# Metabolites detected in feces of juvenile rats (positive-ion LC-MS)

Fecal pellets were sampled from 30-day-old male and female Sprague-Dawley rat offspring whose mothers received either saline buffer or the viral mimic Poly I:C on gestational day 15. Poly I:C activates Toll-like receptor 3 and is a standard way to trigger maternal immune activation in rodents. Extracts were analysed by untargeted liquid chromatography-mass spectrometry in positive ion mode. This list names the compounds reported for all animals together.

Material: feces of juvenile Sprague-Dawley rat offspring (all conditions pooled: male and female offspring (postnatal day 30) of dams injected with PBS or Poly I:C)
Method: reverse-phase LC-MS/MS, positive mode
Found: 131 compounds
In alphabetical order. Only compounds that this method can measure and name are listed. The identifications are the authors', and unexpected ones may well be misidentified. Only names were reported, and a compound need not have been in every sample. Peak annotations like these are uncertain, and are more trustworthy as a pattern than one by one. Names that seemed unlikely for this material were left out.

4-Pyridoxic acid
5'-Methylthioadenosine
5-Hydroxyindoleacetic acid
7-Ketodeoxycholic acid
7-Ketolithocholic acid
7-Methylguanine
Ala-Tyr
Alanine
Arg-Leu
Arg-Phe
Asn-Ile
Asn-Leu
Asn-Tyr
Asn-Val
Asp-Ile
Asp-Leu
Asp-Pro
Biliverdin
Biotin
Cadaverine
CAR 12:0
CAR 2:0
CAR 4:0
Citrulline
Cyclo(Leu-Phe)
Cytosine
Deoxycarnitine
Ferulic acid
gamma-Glu-Gly
gamma-Glu-Leu
gamma-Glu-Tyr
gamma-Glu-Val
Genistein
Gln-Ile
Gln-Leu
Gln-Phe
Glu-Leu
Glu-Tyr
Glutamic acid
Gly-Ile
Gly-Leu
Gly-Phe
Gly-Thr
Glycine
Guanine
His-Leu
Hypoxanthine
Ile-Gly
Ile-Leu
Ile-Phe
Imidazole-4-acetic acid
Imidazolepropionic acid
Indole-3-acetic acid
Isoleucine
Kynurenic acid
Leu-Leu
Leu-Lys
Leu-Phe
LPC 16:0
LPC 17:0
LPC 18:0
LPC 18:1
LPC 18:2
LPC 20:4
LPC 22:6
LPE 15:0
LPE 16:0
LPE 18:0
LPE 18:2
Lys-Leu
Lysine
N-Acetylarginine
N-Acetyllysine
N-Acetylneuraminic acid
N-Acetylphenylalanine
N-Acetyltryptophan
N1,N12-Diacetylspermine
N1-Acetylspermidine
N2-Acetylornithine
N6-Methyllysine
N8-Acetylspermidine
Oleamide
Ornithine
Palmitoylethanolamide
Pantothenic acid
Phe-Ile
Phe-Pro
Phe-Val
Phenylacetylglycine
Phytosphingosine
Pipecolic acid
Pro-Arg
Pro-Lys
Pro-Pro
Pro-Trp
Proline
Putrescine
Pyridoxal
Pyridoxine
Pyroglutamic acid
Riboflavin
S-Adenosylmethionine
Ser-Leu
Ser-Val
Serotonin
Soyasaponin I
Spermidine
Sphinganine
Sphingosine
Thr-Gln
Thr-Leu
Thr-Phe
Thr-Pro
Threonine
Thymine
Trimethylamine N-oxide
Trp-Glu
Trp-Ile
Trp-Leu
Tryptophan
Tyr-Phe
Tyr-Pro
Uracil
Urocanic acid
Val-Arg
Val-Asp
Val-Leu
Val-Phe
Val-Trp
Val-Val
Valine

Positive mode picks up many amines and bases. The list includes polyamines (putrescine, cadaverine, spermidine) and their acetylated forms, short-chain acylcarnitines, lysophospholipids and numerous dipeptides. Plant-derived compounds such as genistein and soyasaponin I most likely come from soy in the chow, and keto bile acids such as 7-ketodeoxycholic acid arise from bacterial modification of host bile acids.